== Negative-mode lipid species in whole yellow mealworm (Tenebrio molitor) larvae reared on wheat bran ==

Larvae of the yellow mealworm, Tenebrio molitor, were kept on standard wheat bran, which served as the control diet of a dietary protein trial, for 12 weeks. Each sample pooled about 30 fasted whole larvae from one rearing tray. Lipids were extracted from the ground bodies and quantified by targeted LC-MS/MS against internal standards. This list covers the classes read in negative ion mode: phosphatidylethanolamines, phosphatidylserines, phosphatidic acids, lysophospholipids and free fatty acids.

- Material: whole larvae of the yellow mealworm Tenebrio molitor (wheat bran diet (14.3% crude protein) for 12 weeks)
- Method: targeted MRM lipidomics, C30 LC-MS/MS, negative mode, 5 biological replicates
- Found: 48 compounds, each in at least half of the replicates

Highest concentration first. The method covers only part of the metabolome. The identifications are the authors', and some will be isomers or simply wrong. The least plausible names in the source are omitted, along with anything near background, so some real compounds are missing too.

1. PE 16:0_18:2
2. PE 18:0_18:2
3. PS 18:0_18:2
4. PE 18:1_18:2
5. PS 18:2_18:2
6. PE 18:2_18:2
7. PS 18:1_18:2
8. PS 18:1_18:1
9. Palmitic acid
10. FA 18:2
11. PS 18:0_18:1
12. FA 18:1
13. PE 16:0_18:1
14. PE 18:1_18:1
15. PS 16:0_18:1
16. PE 16:1_18:2
17. PE 18:0_18:1
18. PA 18:1_18:2
19. PS 16:0_18:2
20. PE 18:2_18:3
21. PE 16:0_18:3
22. Myristic acid
23. Pentadecanoic acid
24. PE 16:0_16:1
25. Heptadecanoic acid
26. FA 16:1
27. Stearic acid
28. FA 18:3
29. PA 18:2_18:2
30. LPI 18:0
31. PA 16:0_18:2
32. LPI 18:2
33. FA 20:1
34. PA 18:1_18:1
35. PE 16:0_18:0
36. LPS 18:2
37. LPI 18:1
38. LPS 18:1
39. LPS 16:0
40. LPA 16:0
41. PE 16:0_16:0
42. LPI 16:0
43. LPA 18:0
44. LPG 18:2
45. LPA 18:2
46. LPG 18:1
47. LPG 16:0
48. LPG 18:0

Phosphatidylethanolamine and phosphatidylserine species carrying linoleoyl (18:2), oleoyl (18:1), stearoyl (18:0) and palmitoyl (16:0) chains lead the list. Free palmitic, linoleic and oleic acids are the main free fatty acids, in line with the fatty-acid makeup generally reported for mealworms. Whole larvae include gut contents, so some lipids may come from undigested bran.